**Lipid species in blood plasma of fasted healthy men at baseline**

Plasma was collected from overnight-fasted healthy male volunteers at baseline on the placebo (saline) day of a crossover trial on leptin and hepatic triglyceride secretion. Lipids were extracted with methyl tert-butyl ether and profiled by reversed-phase LC-MS. Values are relative to spiked internal standards.

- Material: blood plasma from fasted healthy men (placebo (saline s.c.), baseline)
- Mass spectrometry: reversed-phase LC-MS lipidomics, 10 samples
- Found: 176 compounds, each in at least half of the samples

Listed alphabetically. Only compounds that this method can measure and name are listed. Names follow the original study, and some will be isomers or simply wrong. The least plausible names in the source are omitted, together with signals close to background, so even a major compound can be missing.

- CE 16:0
- CE 16:1
- CE 18:1
- CE 18:2
- CE 18:3
- CE 20:3
- CE 20:4
- CE 22:6
- Cer 34:1;O2
- Cer 36:1;O2
- Cer 40:1;O2
- Cer 40:2;O2
- Cer 41:1;O2
- Cer 42:0;O2
- Cer 42:1;O2
- Cer 42:2;O2
- DG 34:1
- DG 36:3
- DG 36:4
- DG 38:5
- GlcCer 18:1;O2/24:1
- GlcCer 34:1;O2
- GlcCer 42:1;O2
- LPC 14:0
- LPC 15:0
- LPC 16:1
- LPC 17:0
- LPC 17:1
- LPC 18:0
- LPC 18:1
- LPC 18:2
- LPC 20:0
- LPC 20:1
- LPC 20:3
- LPC 20:4
- LPC 22:4
- LPC 22:5
- LPC 22:6
- LPC O-16:0
- LPC O-16:1
- LPC O-18:0
- LPC O-18:1
- LPE 16:0
- LPE 18:0
- LPE 18:1
- LPE 18:2
- LPE 20:4
- LPE 22:6
- PC 30:0
- PC 32:0
- PC 32:1
- PC 33:0
- PC 33:1
- PC 34:0
- PC 34:1
- PC 34:2
- PC 34:3
- PC 34:4
- PC 36:1
- PC 36:2
- PC 36:3
- PC 36:4
- PC 36:5
- PC 36:6
- PC 37:3
- PC 37:4
- PC 38:1
- PC 38:3
- PC 38:5
- PC 38:6
- PC 39:3
- PC 39:4
- PC 39:5
- PC 40:5
- PC 40:6
- PC 42:5
- PC 42:6
- PC O-32:0
- PC O-34:1
- PC O-34:2
- PC O-34:3
- PC O-36:1
- PC O-36:4
- PC O-36:5
- PC O-38:3
- PC O-38:4
- PC O-38:5
- PC O-38:6
- PC O-40:6
- PC O-40:7
- PC O-42:5
- PE 34:1
- PE 34:2
- PE 36:2
- PE 36:4
- PE 38:4
- PE 38:5
- PE 38:6
- PE 40:4
- PE O-34:3
- PE O-36:2
- PE O-36:3
- PE O-36:5
- PE O-38:4
- PE O-38:5
- PE O-38:6
- PE O-38:7
- PE O-40:6
- PI 36:1
- PI 36:2
- PI 36:3
- PI 36:4
- PI 38:3
- PI 38:4
- PI 38:5
- PI 40:5
- PI 40:6
- PS 36:1
- PS 38:4
- SM 32:1;O2
- SM 32:2;O2
- SM 33:1;O2
- SM 34:0;O2
- SM 34:1;O2
- SM 34:2;O2
- SM 35:1;O2
- SM 35:2;O2
- SM 36:1;O2
- SM 36:2;O2
- SM 38:1;O2
- SM 38:2;O2
- SM 40:2;O2
- SM 41:2;O2
- SM 42:1;O2
- SM 42:2;O2
- TG 40:0
- TG 42:0
- TG 42:1
- TG 44:0
- TG 44:1
- TG 44:2
- TG 46:0
- TG 46:1
- TG 46:2
- TG 48:0
- TG 48:1
- TG 48:2
- TG 48:3
- TG 49:1
- TG 49:3
- TG 50:0
- TG 50:1
- TG 50:2
- TG 50:3
- TG 50:4
- TG 51:1
- TG 51:2
- TG 51:3
- TG 51:4
- TG 52:0
- TG 52:1
- TG 52:2
- TG 52:3
- TG 52:4
- TG 53:2
- TG 53:3
- TG 53:4
- TG 54:2
- TG 54:3
- TG 54:4
- TG 54:5
- TG 54:6
- TG 56:4
- TG 56:7
- TG 58:8
- TG 58:9

The list covers the major plasma lipid classes: cholesteryl esters, phosphatidylcholines including ether-linked forms, sphingomyelins, ceramides and a wide series of triacylglycerols. It also includes lysophosphatidylcholines and lysophosphatidylethanolamines, which circulate largely bound to albumin rather than within lipoprotein particles.